## Androstenediol (3alpha,17alpha) monosulfate

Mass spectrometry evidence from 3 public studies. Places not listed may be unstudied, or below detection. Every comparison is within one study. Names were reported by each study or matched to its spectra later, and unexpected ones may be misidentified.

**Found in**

  blood plasma (Homo sapiens): 2 studies
  feces (Homo sapiens): 1 study

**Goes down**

  acute GVHD onset vs no GVHD (day 90), allogeneic stem cell transplant recipients, in human EDTA blood plasma from adults in HLA-identical sibling stem cell transplant pairs: 1.9× (n=26)
  transplant recipients at acute GVHD onset vs healthy sibling donors, in human EDTA blood plasma from adults in HLA-identical sibling stem cell transplant pairs: 1.9× (n=26)
  second vs first sampling time point (about 3 weeks later), in flash-frozen stool of human infants admitted to neonatal intensive care: 4.3× (n=16)